Small molecules annotated in plasma of extremely preterm human infants (negative-ion LC-HRMS)

Blood plasma was taken from extremely preterm infants (under 30 weeks' gestation and under 1 kg at birth) in a Vienna neonatal unit at 7 and 28 days after birth. It was screened by untargeted liquid chromatography–high-resolution mass spectrometry, mainly to survey dietary, environmental and medical chemical exposures. This list combines both time points from ten infants, each sampled twice, and gives compound names only, with no amounts. Infants this premature routinely receive medicines in intensive care, so drugs and their breakdown products are expected in their blood.

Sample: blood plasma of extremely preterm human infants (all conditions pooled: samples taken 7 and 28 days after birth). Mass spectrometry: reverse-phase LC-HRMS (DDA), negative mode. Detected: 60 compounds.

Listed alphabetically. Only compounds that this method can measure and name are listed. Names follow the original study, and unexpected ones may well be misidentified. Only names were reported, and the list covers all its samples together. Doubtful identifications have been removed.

1,3-Dimethyluric acid
1,7-Dimethyluric acid
1-Methyluric acid
2-Hydroxybutyric acid
2-Hydroxyglutaric acid
2-Hydroxyisocaproic acid
2-Oxoglutaric acid
3-Hydroxy-3-methylglutaric acid
3-Hydroxyisovaleric acid
3-Methyl-2-oxobutanoic acid
4-Hydroxyphenylacetic acid
4-Hydroxyphenyllactic acid
4-Pyridoxic acid
Acetaminophen glucuronide
Acetaminophen sulfate
Aspartic acid
Biliverdin
Carboxyibuprofen
Cholic acid
Citric acid
Cortisol
Cortisone
Dehydroepiandrosterone sulfate
Docosahexaenoic acid
Docosapentaenoic acid
EPA
FA 22:4
Furosemide
gamma-Glu-Leu
Gluconic acid
Glucuronic acid
Glutamic acid
Glycochenodeoxycholic acid
Glycocholic acid
Hippuric acid
Histidine
Ibuprofen
Ibuprofen glucuronide
Indolelactic acid
Indoxyl sulfate
Isoleucine
Isovalerylglycine
Linoleic acid
Malic acid
Methionine
N-Acetylaspartic acid
p-Cresol sulfate
Pantothenic acid
Piperacillin
Pseudouridine
Succinic acid
Taurine
Taurocholic acid
Theophylline
Tiglylglycine
Tryptophan
Tyrosine
Uric acid
Uridine
Valine

Several names match treatments common in neonatal intensive care: ibuprofen with its glucuronide and carboxy metabolite (used to close a patent ductus arteriosus), acetaminophen sulfate and glucuronide, furosemide and piperacillin. Theophylline and the 1-methyl, 1,3-dimethyl and 1,7-dimethyl uric acids fit methylxanthine therapy for apnoea of prematurity. Alongside these are endogenous compounds such as glycine- and taurine-conjugated bile acids, dehydroepiandrosterone sulfate, cortisol and cortisone, and microbial co-metabolites such as indoxyl sulfate and p-cresol sulfate; most names come from spectral library matching and were not confirmed against reference standards.